## Fecal metabolites in DHEA plus high-fat diet PCOS-model mice versus chow-fed controls, positive ion mode

Young female C57BL/6 mice were given antibiotics to deplete gut bacteria. They then either received a 60% fat purified diet with daily subcutaneous DHEA, a common mouse model of polycystic ovary syndrome, or ordinary chow with sesame oil injections. Feces were collected after 20 days for untargeted liquid chromatography-mass spectrometry.

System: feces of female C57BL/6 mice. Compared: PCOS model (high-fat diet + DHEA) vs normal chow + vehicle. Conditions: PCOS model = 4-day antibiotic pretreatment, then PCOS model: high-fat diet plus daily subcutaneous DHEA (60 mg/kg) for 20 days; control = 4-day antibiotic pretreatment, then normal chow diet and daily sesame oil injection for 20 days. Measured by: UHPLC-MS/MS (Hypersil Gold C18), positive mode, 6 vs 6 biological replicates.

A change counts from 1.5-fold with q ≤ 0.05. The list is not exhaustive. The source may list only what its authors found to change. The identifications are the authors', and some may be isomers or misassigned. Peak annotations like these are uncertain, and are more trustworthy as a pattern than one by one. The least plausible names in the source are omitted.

Of 17 compounds compared, 4 were higher and 11 lower in “PCOS model” than in “control”.

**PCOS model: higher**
- Adrenic acid	130×, 6/6 agree
- Deoxycorticosterone	19×, 6/6 agree
- CAR 16:0	4.6×, 6/6 agree
- Asparagine	3×, 6/6 agree

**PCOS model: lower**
- Glycitein	50×, 6/6 agree
- Wogonin	37×, 6/6 agree
- Diosmetin	29×, 6/6 agree
- Ferulic acid	17×, 6/6 agree
- Argininosuccinic acid	6.9×, 6/6 agree
- Carnosine	4.8×, 6/6 agree
- Deoxyuridine	4.8×, 6/6 agree
- Methylimidazoleacetic acid	3.5×, 5/6 agree
- Deoxycytidine	3×, 6/6 agree
- Fucose	1.6×, 6/6 agree
- Choline	1.6×, 6/6 agree

The largest losses in model mice are plant compounds such as the soy isoflavone glycitein, the flavones wogonin and diosmetin, and ferulic acid, which chow supplies and a purified diet lacks. Adrenic acid, a long-chain n-6 fatty acid, is 128.6-fold higher, and deoxycorticosterone is 18.6-fold higher. Diet composition and DHEA act together here, and only metabolites already flagged by the authors as differing were reported.